## Cer 38:1;O2

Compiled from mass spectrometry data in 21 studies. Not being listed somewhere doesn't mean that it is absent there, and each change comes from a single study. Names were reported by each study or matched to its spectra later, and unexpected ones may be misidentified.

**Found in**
• blood plasma (Homo sapiens); 4 studies
• blood serum (Homo sapiens); 2 studies
• blood serum (Mus musculus); 2 studies
• skeletal muscle (Homo sapiens); 1 study
• heart left ventricle (Homo sapiens); 1 study
• breast milk (Homo sapiens); 1 study
• feces (Homo sapiens); 1 study
• esophageal squamous cell carcinoma cells (Homo sapiens); 1 study
• cancer-associated adipocytes (Mus musculus); 1 study
• gastrocnemius muscle (Mus musculus); 1 study
• C2C12 cells (Mus musculus); 1 study
• heart (Mus musculus); 1 study
• inner ear (Mus musculus); 1 study
• epididymal white adipose tissue (Mus musculus); 1 study
• skeletal muscle (Mus musculus); 1 study
• visceral white adipose tissue (Mus musculus); 1 study
• brown adipose tissue (Mus musculus); 1 study
• blood serum (Rattus norvegicus); 1 study
• heart (Sus scrofa); 1 study

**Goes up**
• blood serum of adult male C57BL/6J mice; high-fat diet vs standard diet, wild type: 1.8-fold (n=4)

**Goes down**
• heart of mice; Taz knockout vs wild type, both on control chow: 2-fold (n=6)